## Metabolites in early-maturity seeds of soybean cultivar Suinong14

Developing seeds of the soybean (Glycine max) cultivar Suinong14 were harvested at the early maturity stage, 70 days after planting, and profiled by untargeted reverse-phase liquid chromatography–mass spectrometry in positive ion mode. Suinong14 is the recurrent parent of a chromosome segment substitution population built with a wild soybean donor and used to study seed protein and oil content.

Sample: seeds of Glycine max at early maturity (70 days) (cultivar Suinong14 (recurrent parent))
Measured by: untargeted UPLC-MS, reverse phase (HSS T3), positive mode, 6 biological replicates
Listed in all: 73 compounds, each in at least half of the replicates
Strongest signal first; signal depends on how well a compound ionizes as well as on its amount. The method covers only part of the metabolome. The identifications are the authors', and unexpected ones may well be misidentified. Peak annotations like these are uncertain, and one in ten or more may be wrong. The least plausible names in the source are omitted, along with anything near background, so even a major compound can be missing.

Soyasaponin I
Soyasaponin III
Abscisic acid
Valine
Proline
LPE 16:0
Asparagine
Lys-Leu
Guanine
Lysine
Jasmonic acid
His-Leu
Alanine
Thr-Leu
9-HODE
Leu-Pro
7-Methylguanine
Glu-Met
Gln-Ile
LPE 18:2
Threonine
Ser-Leu
Aspartic acid
Pantothenic acid
Spermidine
Glutamic acid
Ile-Gln
2-Aminoadipic acid
Glu-Leu
1-Methyladenosine
Ile-Leu
Gly-Leu
Lys-Phe
N2-Acetylornithine
Ornithine
LPE 18:1
Thr-Phe
Ser-Lys
Ala-Ile
Ser-Phe
Glu-His
Ile-Thr
Ile-Val
Leu-Ser
His-Val
Lys-Glu
Leu-Lys
LPE 18:3
Pyridoxal
Gln-Leu
Ala-Val
N-Acetylglutamic acid
Thymidine
Gln-Tyr
Ile-Ile
CMP
Ala-Leu
Gly-Thr
Phosphate
Lys-Asp
Leu-Ile
Ile-Arg
Gln-Lys
Aconitic acid
Ala-Tyr
Nicotinamide
S-Adenosylhomocysteine
Vanillic acid
Glu-Phe
Ala-Ala
GMP
5'-Methylthioadenosine
Arg-Ser

Soyasaponins I and III, triterpenoid glycosides typical of legume seeds, rank near the top alongside abscisic acid, the hormone that drives seed maturation and storage reserve deposition. Free amino acids such as valine, proline and asparagine, together with many dipeptides, are prominent, as expected in a seed that is still importing nitrogen and building storage protein. Ranking reflects electrospray signal, which varies widely between compound classes.